**Metabolites annotated in mouse blood plasma by positive-mode reverse-phase LC-MS**

These annotations come from plasma of control mice and of mice treated with quinpirole, a dopamine D2/D3 receptor agonist that is used to produce compulsive-like behaviour resembling obsessive-compulsive disorder. Positive-mode electrospray favours basic compounds such as carnitines, amines and choline-containing lipids.

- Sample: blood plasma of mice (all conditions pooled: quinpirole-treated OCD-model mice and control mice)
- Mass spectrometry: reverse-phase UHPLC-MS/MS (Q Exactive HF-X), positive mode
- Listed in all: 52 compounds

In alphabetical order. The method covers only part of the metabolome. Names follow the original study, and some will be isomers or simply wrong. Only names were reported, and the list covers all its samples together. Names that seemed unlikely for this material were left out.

- 1-Methylhistamine
- 3-Hydroxyanthranilic acid
- 3-Methylhistidine
- 4-Guanidinobutanoic acid
- 4-Pyridoxic acid
- 5'-Methylthioadenosine
- Betaine
- CAR 14:0
- CAR 16:0
- CAR 18:0
- CAR 18:1
- CAR 2:0
- CAR 3:0
- CAR 4:0
- CAR 6:0
- CAR 8:0
- Carnitine
- Creatine
- Cytidine
- gamma-Glu-Leu
- gamma-Glu-Phe
- Glycerophosphocholine
- Hippuric acid
- Indole-3-propionic acid
- LPC 14:0
- LPC 15:0
- LPC 18:1
- LPC 20:4
- LPC 22:6
- LPC O-16:0
- LPC O-18:1
- LPE 16:0
- LPE 16:1
- LPE 20:4
- LPE 22:6
- Methylimidazoleacetic acid
- N-Acetylalanine
- N1-Methyl-4-pyridone-3-carboxamide
- Nicotinamide
- Pantothenic acid
- PC 18:0_18:3
- Phenylacetylglycine
- Proline
- S1P
- SPB 16:1;O2
- Spermidine
- Sphinganine
- Taurine
- Thymine
- Trimethylamine N-oxide
- Uracil
- Xanthurenic acid

A series of acylcarnitines from acetyl- to stearoylcarnitine appears alongside free carnitine, reflecting fatty acid transport into mitochondria. Several microbial or diet-linked compounds are present, including trimethylamine N-oxide, hippuric acid, phenylacetylglycine and indole-3-propionic acid. The list gives names only, without amounts.